## PC 18:0_20:3

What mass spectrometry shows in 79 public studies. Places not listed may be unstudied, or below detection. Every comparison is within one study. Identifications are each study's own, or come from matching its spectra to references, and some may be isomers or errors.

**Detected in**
* liver (Mus musculus)	9 studies
* blood plasma (Homo sapiens)	8 studies
* blood serum (Homo sapiens)	7 studies
* brain (Mus musculus)	4 studies
* blood serum (Mus musculus)	4 studies
* blood plasma (Mus musculus)	3 studies
* HCT116 cells (Homo sapiens)	2 studies
* breast milk (Homo sapiens)	2 studies
* heart (Mus musculus)	2 studies
* blood serum (Rattus norvegicus)	2 studies
* blood serum (Capra hircus)	1 study
* HONE-1 cells (Homo sapiens)	1 study
* HEK293T cells (Homo sapiens)	1 study
* iPSC-derived brain organoids (Homo sapiens)	1 study
* breast cancer xenograft (Homo sapiens with Mus musculus)	1 study
* breast cancer xenograft (Homo sapiens with Mus musculus with Gallus gallus)	1 study
* LIM1215 cells (Homo sapiens)	1 study
* diabetic foot ulcer (Homo sapiens with Staphylococcus aureus)	1 study
* HEC-1-B cells (Homo sapiens)	1 study
* N/TERT-1 cells (Homo sapiens)	1 study
* SH-SY5Y cells (Homo sapiens)	1 study
* saliva (Homo sapiens)	1 study
* meningioma (Homo sapiens)	1 study
* OVCAR-8 cells (Homo sapiens)	1 study
* 786-O cells (Homo sapiens)	1 study
* corpus callosum (Homo sapiens)	1 study
* PANC-1 cells (Homo sapiens)	1 study
* SW1990 cells (Homo sapiens)	1 study
* breast cancer cell lines (Homo sapiens)	1 study
* gastrocnemius muscle (Mus musculus)	1 study
* embryonic fibroblasts (Mus musculus)	1 study
* striatum (Mus musculus)	1 study
* EO771 cells (Mus musculus)	1 study
* cancer-associated adipocytes (Mus musculus)	1 study
* bone marrow-derived osteoclasts (Mus musculus)	1 study
* skin wound (Mus musculus)	1 study
* spleen B cells (Mus musculus)	1 study
* skin (Mus musculus)	1 study
* tear fluid (Mus musculus)	1 study
* colon (Mus musculus)	1 study
* C2C12 cells (Mus musculus)	1 study
* hepatocytes (Mus musculus)	1 study
* subcutaneous adipose tissue (Mus musculus)	1 study
* kidney (Mus musculus)	1 study
* testis (Mus musculus)	1 study
* eye (Mus musculus)	1 study
* megakaryocytes (Mus musculus)	1 study
* cerebral cortex (Mus musculus)	1 study
* retina (Mus musculus)	1 study
* skeletal muscle satellite cells (Ovis aries)	1 study
* left ventricle (Papio anubis)	1 study
* cardiomyocytes (Rattus norvegicus)	1 study
* backfat (Sus scrofa)	1 study
* liver (Sus scrofa)	1 study

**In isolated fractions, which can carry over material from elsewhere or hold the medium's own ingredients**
* Huh7 cells, Golgi apparatus (Homo sapiens)	1 study
* brain, synaptic vesicles (Mus musculus)	1 study

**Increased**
* blood plasma of adult humans | alcohol-induced ONFH stage III/IV vs healthy controls | 1.6-fold (n=13)
* kidneys of 8-month-old female C57BL/6J mice | avasimibe vs none, both on a high-fat diet | 1.6-fold (n=3)
* liver of young male C57BL/6J mice | 2-h nighttime restricted feeding vs ad libitum regular diet | 1.8-fold (n=5)
* megakaryocytes from bone marrow of C57BL/6J mice | day 7 thrombopoietin culture vs freshly isolated day 0 | 4.2-fold (n=3)

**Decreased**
* human primary triple-negative breast cancer patient-derived xenograft tumour tissue | chick CAM engraftment vs ex vivo slice culture, day 9 | 2-fold (n=3)
* mouse EO771 breast cancer cells | palmitoleic acid (5 µM, 2 days) vs DMSO | 1.7-fold (n=3)
* human HCT116 colorectal cancer cells | ECI2 overexpression vs negative control vector | 2.7-fold (n=3)
* kidneys of 8-month-old female C57BL/6J mice | high-fat diet vs normal control chow | 2.1-fold (n=3)
* liver of mice | methionine-choline deficient diet vs control diet | 4.1-fold (n=6)